## Seed metabolite levels in two faba bean cultivars at 30 and 45 days after anthesis (negative-ion LC-MS)

Developing seeds of the grain faba bean cultivar QiDou No.2 and the vegetable cultivar TongCanXian No.7 were sampled at 30 and 45 days after flowering, spanning seed filling toward maturation. Metabolites were profiled by untargeted reverse-phase LC-MS in negative-ion mode. Vegetable faba beans are bred to be eaten as fresh green seeds, while grain types are grown to dry seed.

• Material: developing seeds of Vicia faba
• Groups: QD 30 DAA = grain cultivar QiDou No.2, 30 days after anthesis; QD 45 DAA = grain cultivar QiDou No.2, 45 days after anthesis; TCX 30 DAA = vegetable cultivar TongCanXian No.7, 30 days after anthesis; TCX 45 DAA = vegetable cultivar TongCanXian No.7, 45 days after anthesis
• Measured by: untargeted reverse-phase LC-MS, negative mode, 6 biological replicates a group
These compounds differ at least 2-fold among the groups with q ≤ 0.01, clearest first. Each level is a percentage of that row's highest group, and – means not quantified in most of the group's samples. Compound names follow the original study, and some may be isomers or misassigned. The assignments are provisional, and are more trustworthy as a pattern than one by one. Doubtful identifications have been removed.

• Stachyose: QD 30 DAA = <1, QD 45 DAA = 100, TCX 30 DAA = <1, TCX 45 DAA = 15
• Epigallocatechin: QD 30 DAA = 100, QD 45 DAA = <1, TCX 30 DAA = 61, TCX 45 DAA = <1
• Glu-Arg: QD 30 DAA = <1, QD 45 DAA = 30, TCX 30 DAA = <1, TCX 45 DAA = 100
• Allantoic acid: QD 30 DAA = <1, QD 45 DAA = 100, TCX 30 DAA = 2, TCX 45 DAA = 9
• N-Acetylglutamic acid: QD 30 DAA = 1, QD 45 DAA = 95, TCX 30 DAA = 1, TCX 45 DAA = 100
• PA 18:3_18:3: QD 30 DAA = 38, QD 45 DAA = 3, TCX 30 DAA = 100, TCX 45 DAA = 2
• PA 16:0_18:1: QD 30 DAA = 3, QD 45 DAA = 100, TCX 30 DAA = 10, TCX 45 DAA = 12
• Raffinose: QD 30 DAA = 7, QD 45 DAA = 100, TCX 30 DAA = 5, TCX 45 DAA = 31
• Tyrosine: QD 30 DAA = 6, QD 45 DAA = 2, TCX 30 DAA = 100, TCX 45 DAA = 9
• UDP-galactose: QD 30 DAA = 26, QD 45 DAA = 78, TCX 30 DAA = 8, TCX 45 DAA = 100
• L-Dopa 3'-glucoside: QD 30 DAA = 100, QD 45 DAA = 11, TCX 30 DAA = 80, TCX 45 DAA = 16
• PA 18:2_18:3: QD 30 DAA = 40, QD 45 DAA = 42, TCX 30 DAA = 100, TCX 45 DAA = 11
• Uridine: QD 30 DAA = 65, QD 45 DAA = 16, TCX 30 DAA = 100, TCX 45 DAA = 12
• Histidine: QD 30 DAA = 54, QD 45 DAA = 26, TCX 30 DAA = 100, TCX 45 DAA = 89
• Ala-Pro: QD 30 DAA = 29, QD 45 DAA = 75, TCX 30 DAA = 26, TCX 45 DAA = 100
• Gluconic acid: QD 30 DAA = 11, QD 45 DAA = 25, TCX 30 DAA = 16, TCX 45 DAA = 100
• PA 18:1_18:3: QD 30 DAA = 19, QD 45 DAA = 100, TCX 30 DAA = 47, TCX 45 DAA = 27
• Vicine: QD 30 DAA = 76, QD 45 DAA = 100, TCX 30 DAA = 20, TCX 45 DAA = 71
• PA 16:0_18:2: QD 30 DAA = 33, QD 45 DAA = 100, TCX 30 DAA = 63, TCX 45 DAA = 35
• Glutamic acid: QD 30 DAA = 53, QD 45 DAA = 100, TCX 30 DAA = 44, TCX 45 DAA = 93

Stachyose and raffinose, raffinose-family oligosaccharides that build up as legume seeds mature, peak at 45 days in QiDou No.2. Epigallocatechin and L-DOPA 3'-glucoside show the opposite pattern and are highest at 30 days in both cultivars.